**1-Hexadecanol**

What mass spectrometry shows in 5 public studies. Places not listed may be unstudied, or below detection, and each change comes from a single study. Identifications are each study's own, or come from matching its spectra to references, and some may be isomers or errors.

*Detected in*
cultured cells (Chlamydomonas reinhardtii)  1 study
cultured cells (Escherichia coli)  1 study
feces (Mus musculus)  1 study
cultured cells (Staphylococcus aureus)  1 study
agricultural soil (microbial community)  1 study
grassland soil (microbial community)  1 study

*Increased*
human serum vs RPMI medium [Staphylococcus aureus strain BPH2900 cells]: 1.7× (n=6)
pooled human serum vs RPMI medium (2 h) [cells of the clinical Escherichia coli isolate MS14386]: 1.9× (n=6)
pooled human serum vs RPMI medium (2 h) [cells of the clinical Escherichia coli isolate MS14387]: 2.1× (n=5)